## TG 52:0

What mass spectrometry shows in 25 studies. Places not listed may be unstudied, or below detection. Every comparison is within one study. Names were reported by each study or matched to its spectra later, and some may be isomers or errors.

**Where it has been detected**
- blood plasma (Homo sapiens) [4 studies]
- young adult (Caenorhabditis elegans) [1 study]
- seed (Chenopodium album) [1 study]
- seed (Chenopodium formosanum) [1 study]
- seed (Chenopodium quinoa) [1 study]
- peripheral blood mononuclear cells (Homo sapiens) [1 study]
- skeletal muscle (Homo sapiens) [1 study]
- heart left ventricle (Homo sapiens) [1 study]
- breast cancer cell lines (Homo sapiens) [1 study]
- neuroblastoma PDX-derived organoid cells (Homo sapiens) [1 study]
- urine (Homo sapiens) [1 study]
- breast milk (Homo sapiens) [1 study]
- esophageal squamous cell carcinoma cells (Homo sapiens) [1 study]
- blood serum (Homo sapiens) [1 study]
- OVCAR-8 cells (Homo sapiens) [1 study]
- monocyte-derived macrophages (Homo sapiens with Mycobacterium tuberculosis) [1 study]
- gastrocnemius muscle (Mus musculus) [1 study]
- heart (Mus musculus) [1 study]
- brown adipose tissue (Mus musculus) [1 study]
- bone marrow-derived megakaryocytes (Mus musculus) [1 study]
- cultured cells (Saccharomyces cerevisiae) [1 study]
- fruit pericarp (Solanum lycopersicum) [1 study]
- berry (Vitis vinifera) [1 study]
- ocean water column (microbial community) [1 study]